Title: Lipid profile of inner-layer back subcutaneous fat in wild-type Wuzhishan pigs

Pig backfat is made up of distinct subcutaneous layers, and this sample comes from the inner one. It was taken from adult female wild-type Wuzhishan minipigs, fasted for 24 hours, which served as controls for pigs lacking both APOE and LDLR. Lipids were profiled by C30 reversed-phase LC-MS in positive ion mode.

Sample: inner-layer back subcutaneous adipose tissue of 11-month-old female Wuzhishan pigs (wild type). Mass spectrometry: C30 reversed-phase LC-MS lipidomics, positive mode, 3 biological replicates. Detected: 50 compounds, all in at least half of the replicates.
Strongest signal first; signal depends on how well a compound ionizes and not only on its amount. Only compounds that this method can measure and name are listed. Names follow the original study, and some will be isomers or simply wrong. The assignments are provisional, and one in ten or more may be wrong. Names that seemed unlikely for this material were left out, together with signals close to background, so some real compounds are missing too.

Rank,Molecule
1,TG 16:1_18:1_18:1
2,TG 16:0_18:1_18:1
3,TG 18:2_18:2_18:2
4,TG 18:1_18:2_18:2
5,TG 18:0_18:2_18:2
6,TG 16:1_16:1_18:1
7,TG 16:1_16:1_18:0
8,TG 18:2_18:2_18:3
9,PC 18:0_18:2
10,TG 16:0_16:1_16:1
11,TG 18:2_18:2_20:1
12,TG 16:0_16:0_18:1
13,TG 17:1_18:1_18:1
14,TG 17:1_18:1_18:2
15,TG 17:0_18:1_18:1
16,DG 18:1_18:2
17,DG 16:0_18:0
18,DG 18:2_18:2
19,DG 16:0_16:0
20,PE P-18:0_20:4
21,DG 18:0_18:0
22,SM 18:1;O2/20:0
23,SM 18:1;O2/18:0
24,GlcCer 18:1;O2/22:0
25,PI 18:0_20:4
26,Cer 18:1;O2/16:0
27,Sphinganine
28,Cer 18:1;O2/22:0
29,LPE 20:4
30,LPG 16:0
31,TG 16:0_16:0_17:0
32,LPC 18:1
33,PS 18:0_20:4
34,Cer 18:1;O2/23:0
35,PC 14:0_18:2
36,PE P-18:0/22:4
37,Cer 18:1;O2/18:0
38,Palmitoylethanolamide
39,LPC 20:4
40,LPE 22:4
41,LPC 18:3
42,LPC 16:1
43,CAR 14:0
44,LPG 18:0
45,CE 18:1
46,CAR 16:1
47,CAR 2:0
48,CAR 14:1
49,LPC 20:5
50,2-Methylbutyrylcarnitine

Triacylglycerols with mixed C16 and C18 chains dominate, led by TG 16:1_18:1_18:1 and TG 16:0_18:1_18:1. Diacylglycerols, sphingomyelins, ceramides and lysophospholipids make up the far lower tail. Intensities across lipid classes reflect ionization efficiency as well as amount.